## Lipid profile of mouse embryonic fibroblasts treated with erastin, the AMPK activator A769662, or both (negative ion mode)

SV40 large T-immortalized mouse embryonic fibroblasts were exposed for 8 h to vehicle, the ferroptosis inducer erastin, the direct allosteric AMPK activator A769662, or A769662 together with erastin, and their lipids were profiled by reversed-phase LC-MS in negative ion mode. Erastin blocks the cystine/glutamate antiporter system xc−, depleting glutathione and triggering iron-dependent lipid peroxidation. Activated AMPK phosphorylates and inhibits acetyl-CoA carboxylase, which makes the malonyl-CoA needed for fatty acid synthesis and elongation.

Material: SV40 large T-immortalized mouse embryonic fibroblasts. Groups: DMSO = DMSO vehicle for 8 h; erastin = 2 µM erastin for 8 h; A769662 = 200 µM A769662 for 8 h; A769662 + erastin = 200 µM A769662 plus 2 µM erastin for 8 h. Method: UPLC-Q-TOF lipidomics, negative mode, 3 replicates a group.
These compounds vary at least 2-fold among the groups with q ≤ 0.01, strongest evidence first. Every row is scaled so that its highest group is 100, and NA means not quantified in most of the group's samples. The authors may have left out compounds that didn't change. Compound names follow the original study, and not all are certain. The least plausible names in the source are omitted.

* FA 22:4 | DMSO = 87, erastin = 100, A769662 = 45, A769662 + erastin = 39
* FA 22:6 | DMSO = 100, erastin = 91, A769662 = 45, A769662 + erastin = 41
* Arachidic acid | DMSO = 100, erastin = 95, A769662 = 53, A769662 + erastin = 42
* FA 22:1 | DMSO = 100, erastin = 96, A769662 = 51, A769662 + erastin = 42
* FA 22:5 | DMSO = 94, erastin = 100, A769662 = 44, A769662 + erastin = 43
* FA 22:3 | DMSO = 94, erastin = 100, A769662 = 50, A769662 + erastin = 44
* FA 20:2 | DMSO = 100, erastin = 50, A769662 = 27, A769662 + erastin = 30
* FA 20:4 | DMSO = 83, erastin = 100, A769662 = 44, A769662 + erastin = 50
* FA 18:2 | DMSO = 80, erastin = 100, A769662 = 46, A769662 + erastin = 46
* Behenic acid | DMSO = 97, erastin = 100, A769662 = 58, A769662 + erastin = 46
* FA 20:1 | DMSO = 93, erastin = 100, A769662 = 54, A769662 + erastin = 49
* PS 18:0_18:2 | DMSO = 100, erastin = 73, A769662 = 59, A769662 + erastin = 41
* FA 20:3 | DMSO = 82, erastin = 100, A769662 = 48, A769662 + erastin = 53
* Cer 18:1;O2/22:1 | DMSO = 92, erastin = 100, A769662 = 49, A769662 + erastin = 45

Most of the varying rows are free fatty acids, saturated ones such as arachidic and behenic acid as well as polyunsaturated ones such as 20:4, 22:5 and 22:6, and they sit at roughly 40–60% of their peak in both A769662-treated groups, with FA 20:2 lower at about 30%. Erastin alone looks much like vehicle for most of these species, though FA 20:2 is about half as high with erastin. A769662 was used at a high concentration, so effects independent of AMPK cannot be ruled out.